Scorched versus chlorotic leaves of esca-affected Vitis vinifera 'Malvasia Fina': metabolite changes

Esca-affected grapevines can bear leaves at different symptom stages, from chlorotic tiger-stripe patterns to scorched, necrotic areas. The two symptom classes, collected from different affected vines in one vineyard, were compared by untargeted liquid chromatography–mass spectrometry.

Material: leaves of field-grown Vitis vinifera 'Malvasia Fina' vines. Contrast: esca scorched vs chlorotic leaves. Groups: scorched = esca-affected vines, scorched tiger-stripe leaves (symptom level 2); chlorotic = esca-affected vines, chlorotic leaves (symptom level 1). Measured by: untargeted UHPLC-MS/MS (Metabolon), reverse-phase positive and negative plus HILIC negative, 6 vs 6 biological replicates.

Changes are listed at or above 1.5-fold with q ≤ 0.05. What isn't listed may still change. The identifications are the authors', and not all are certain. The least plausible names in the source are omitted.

Of 336 compounds tested, 73 were higher and 65 lower in “scorched” than in “chlorotic”.

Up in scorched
name	fold	replicates agreeing
Indole-3-carboxaldehyde	28×	6/6
Glycerol	9.4×	6/6
4-Hydroxybenzaldehyde	8.7×	6/6
N-Acetylglutamine	7.7×	6/6
Apigenin	6.5×	6/6
2,4,6-Trihydroxybenzoic acid	6.1×	6/6
LPC 16:0	5.8×	6/6
Arabitol or Xylitol	5.6×	6/6
LPE 16:0	5.3×	6/6
Maleic acid	5×	6/6
2-Pyrrolidinone	4.8×	6/6
Stachydrine	4.7×	6/6
Esculetin	4.6×	6/6
SQMG 16:0 (tentative)	4.5×	5/5
Citraconic acid or Glutaconic acid	4.3×	6/6
LPC 18:0	3.9×	6/6
Chrysoeriol	3.7×	6/6
2-Isopropylmalic acid	3.5×	6/6
N-Formylanthranilic acid	3.5×	6/6
Azelaic acid	3.4×	6/6
2,3-Dihydroxyisovaleric acid	3.2×	6/6
beta-Cryptoxanthin	3×	6/6
Galactitol	2.8×	6/6
Kaempferol	2.6×	6/6
Mannitol or Sorbitol	2.6×	6/6
Glycerophosphoinositol (tentative)	2.6×	6/6
Pyroglutamine (tentative)	2.3×	6/6
4-Hydroxybenzoic acid	2.3×	6/6
4-Acetamidobutanoic acid	2.2×	6/6
Sebacic acid	2.1×	6/6
Suberic acid	2.1×	6/6
Erythritol	2.1×	6/6
LPA 16:0	2.1×	6/6
LPE 18:0	2.1×	4/4
Mannonic acid (tentative)	2.1×	6/6
Galactinol	2×	6/6
3-(3-Amino-3-carboxypropyl)uridine (tentative)	2×	6/6
Pterostilbene	1.9×	6/6
Glycerophosphoglycerol	1.9×	6/6
N-Acetylasparagine	1.9×	6/6
Pipecolic acid	1.9×	6/6
Proline	1.9×	5/6
Carnitine	1.8×	6/6
Arabinose	1.8×	6/6
Salicylic acid	1.8×	6/6
4-Amino-5-hydroxymethyl-2-methylpyrimidine	1.8×	6/6
Kynurenine	1.8×	6/6
Imidazoleacetic acid	1.8×	6/6
PC 16:0_16:0	1.8×	5/6
LPE 18:2 (tentative)	1.8×	6/6
Allantoin	1.7×	5/6
Orotic acid	1.7×	6/6
Uric acid	1.7×	6/6
Guanine	1.7×	6/6
Adipic acid	1.7×	5/6
Glycerophosphoserine (tentative)	1.7×	6/6
Sulfate (tentative)	1.7×	6/6
PE 16:0_18:1	1.7×	6/6
Glycerophosphocholine	1.7×	6/6
Ribose	1.6×	6/6
CAR 2:0	1.6×	6/6
PG 16:0_18:1	1.6×	6/6
PC 16:0_18:1	1.6×	6/6
Gluconic acid	1.6×	6/6
gamma-Glu-Ala	1.6×	5/6
LPC 18:1	1.6×	6/6
Xylose	1.5×	6/6
Rutin	1.5×	5/6
3-Methylglutaric acid or 2-Methylglutaric acid	1.5×	6/6
3-Phosphoglyceric acid	1.5×	5/6
Abscisic acid	1.5×	6/6
PC 18:0_18:1	1.5×	6/6

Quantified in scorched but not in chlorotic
metabolite	replicates detected
Protocatechuic acid	6/6

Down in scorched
name	fold	replicates agreeing
Tyramine	5.9×	6/6
O-Acetylhomoserine	4.9×	6/6
Deoxyguanosine	4.1×	2/2
5'-Methylthioadenosine	3.8×	6/6
S-Methylmethionine	3.8×	6/6
DGMG 18:3 (tentative)	2.9×	6/6
Putrescine	2.9×	6/6
Ala-Leu	2.9×	5/5
Lysine	2.8×	6/6
N-Acetylarginine	2.6×	6/6
MGMG 18:3 (tentative)	2.6×	6/6
Citramalic acid	2.3×	6/6
gamma-Glu-Cys	2.3×	6/6
N5-Acetylornithine	2.3×	6/6
Agmatine	2.2×	6/6
alpha-Tocotrienol	2.2×	5/6
Phenylalanine	2.2×	6/6
Phenethylamine	2.2×	6/6
N-Acetylglutamic acid	2.2×	6/6
N6-Methyllysine	2.2×	6/6
Asparagine	2.2×	6/6
Phe-Gly	2.1×	6/6
Serine	2.1×	6/6
N6,N6,N6-Trimethyllysine	2.1×	6/6
Arginine	2.1×	6/6
Glutamic acid	2.1×	6/6
Pyridoxamine	2×	6/6
Gentisic acid	2×	6/6
Gly-Val	2×	5/5
Spermidine	1.9×	6/6
Dimethylethanolamine	1.9×	6/6
NAD+	1.9×	6/6
N2,N2-Dimethylguanosine	1.9×	6/6
1-Methyladenosine	1.9×	6/6
Pyridoxamine 5'-phosphate	1.9×	6/6
Leu-Ala	1.9×	6/6
Nicotinamide riboside	1.8×	6/6
Ribonic acid	1.8×	6/6
NMN	1.8×	6/6
3-Methylcytidine	1.8×	6/6
2-Oxoarginine (tentative)	1.8×	6/6
Cytidine	1.8×	6/6
Adenosine	1.7×	6/6
Histidine	1.7×	5/6
Pyridoxal	1.7×	6/6
2-Oxoglutaric acid	1.7×	6/6
Trigonelline	1.7×	6/6
3-Methyl-2-oxovaleric acid	1.7×	3/3
Threonine	1.7×	6/6
Cys-Gly	1.7×	6/6
Tyrosine	1.7×	6/6
1-Methyladenine	1.6×	6/6
Leucine	1.6×	6/6
Gallocatechin	1.6×	6/6
Guanosine	1.6×	6/6
Valine	1.6×	6/6
Pyridoxine	1.6×	6/6
AMP	1.6×	6/6
Adenylyladenosine (tentative)	1.6×	4/5
Aspartic acid	1.6×	6/6
Epicatechin	1.5×	6/6
SQDG 16:0_18:3	1.5×	6/6
Val-Leu	1.5×	4/4
Deoxyadenosine	1.5×	6/6
Nicotianamine	1.5×	6/6

Scorched leaves have more indole-3-carboxaldehyde, glycerol, 4-hydroxybenzaldehyde and lysophospholipids (LPC and LPE species) than chlorotic leaves, pointing to lipid turnover in damaged tissue. Putrescine, agmatine and spermidine are lower, as are many amino acids and nucleosides. Part of the difference may reflect tissue death in scorched leaves.